== Metabolite changes in human Hep-G2 cells after simvastatin ==

Hep-G2 hepatoblastoma cells were treated for 2 h with simvastatin at a subtoxic concentration, or with DMSO vehicle. Simvastatin is a lactone prodrug that is hydrolysed to its hydroxy acid, which inhibits HMG-CoA reductase, the rate-limiting enzyme of cholesterol synthesis. Metabolites were measured by negative-mode reversed-phase LC-MS.

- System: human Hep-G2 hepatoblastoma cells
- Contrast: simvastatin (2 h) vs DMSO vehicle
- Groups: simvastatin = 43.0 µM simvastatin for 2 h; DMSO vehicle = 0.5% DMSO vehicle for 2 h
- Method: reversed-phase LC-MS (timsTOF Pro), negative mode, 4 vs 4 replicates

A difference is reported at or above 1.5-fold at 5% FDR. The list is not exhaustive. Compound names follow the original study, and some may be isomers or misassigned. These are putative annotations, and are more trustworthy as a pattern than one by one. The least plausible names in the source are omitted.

Of 37 compounds compared, 1 was higher and 3 lower in “simvastatin” than in “DMSO vehicle”.

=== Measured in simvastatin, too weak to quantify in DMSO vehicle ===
- Simvastatin hydroxy acid  4/4 replicates

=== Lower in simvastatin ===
- LPE 16:0  6.4-fold, q=9e-05
- LPE 18:0  4-fold, q=0.01
- LPE 14:0  2.5-fold, q=0.002

Simvastatin hydroxy acid, the active open-ring form of the drug, is found only in treated cells, consistent with uptake and hydrolysis. Three lysophosphatidylethanolamines (LPE 16:0, 18:0 and 14:0) are lower. The reason for these lipid changes is not established.